== Metabolites detected in mouse bone marrow stromal cells by negative-mode LC-MS ==

Bone marrow stromal cells were isolated from the femurs and tibias of young (6-month-old) and aged (18-month-old) C57BL/6J mice. The mice had received either vehicle or CB-839 (telaglenastat) by gavage for eight weeks. CB-839 is a selective inhibitor of glutaminase, the enzyme that converts glutamine to glutamate and so feeds glutamine carbon into the citric acid cycle and biosynthesis. The stromal cells, which include the precursors of bone-forming osteoblasts, were taken as the adherent fraction of marrow and extracted with methanol for untargeted metabolite profiling.

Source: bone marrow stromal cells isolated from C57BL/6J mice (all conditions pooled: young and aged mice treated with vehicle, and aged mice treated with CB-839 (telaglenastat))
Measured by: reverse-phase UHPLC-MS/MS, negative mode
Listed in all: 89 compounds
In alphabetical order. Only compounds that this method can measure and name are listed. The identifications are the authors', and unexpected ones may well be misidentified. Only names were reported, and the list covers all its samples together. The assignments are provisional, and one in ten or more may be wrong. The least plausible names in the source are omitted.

2'-Deoxyinosine
2-Phosphoglyceric acid
6-Phosphogluconic acid
Adenosine
ADP
ADP-ribose
Adrenic acid
Arachidic acid
Arachidonic acid
Asparagine
Aspartic acid
CDP
Cholesterol sulfate
cis-Aconitic acid
Citric acid
CMP
Cystine
dAMP
Dihomo-gamma-linolenic acid
Dihydroxyacetone phosphate
Docosahexaenoic acid
Docosapentaenoic acid
dTMP
EPA
FA 20:1
FA 20:2
FAD
Fumaric acid
Glucosamine 6-phosphate
Glucose 6-phosphate
Glutamine
Glycerol 3-phosphate
GMP
Guanosine
Leu-Ala
LPC 16:0
LPC 16:1
LPC 18:0
LPC 18:1
LPC 18:2
LPC 20:3
LPC 20:4
LPE 16:0
LPE 18:0
LPE 18:1
LPE 20:3
LPE 20:4
LPE 22:4
LPG 16:0
LPG 18:0
LPI 16:0
LPI 18:1
LPI 18:2
LPI 20:4
LPS 16:0
LPS 18:0
LPS 18:1
LPS 20:4
LPS 22:6
Lysine
Malic acid
N-Acetylalanine
N-Acetylaspartic acid
N-Acetylglucosamine 1-phosphate
N-Acetylglutamic acid
N-Acetylornithine
N2,N2-Dimethylguanosine
NAD+
NMN
Ornithine
Palmitic acid
PC O-18:1_20:4
PE 16:0_16:0
PE 18:1_20:4
PG 18:0_18:1
Phosphoenolpyruvic acid
Pseudouridine
Pyroglutamic acid
Sedoheptulose 7-phosphate
Stearic acid
Taurine
Threonine
Thymidine
UDP
UDP-glucuronic acid
UMP
Uridine
Xanthine
Xanthosine

Negative ion mode captures many phosphorylated and acidic intermediates: glycolytic and pentose phosphate metabolites such as glucose 6-phosphate, dihydroxyacetone phosphate, phosphoenolpyruvate, 6-phosphogluconate and sedoheptulose 7-phosphate, and citric acid cycle acids including citrate, cis-aconitate, fumarate and malate. Nucleotides and cofactors (ADP, UDP, NAD+, FAD, UDP-glucuronic acid) appear alongside a broad set of lysophospholipids and polyunsaturated fatty acids. The study reports names only, without amounts, and all treatment groups are combined in the list.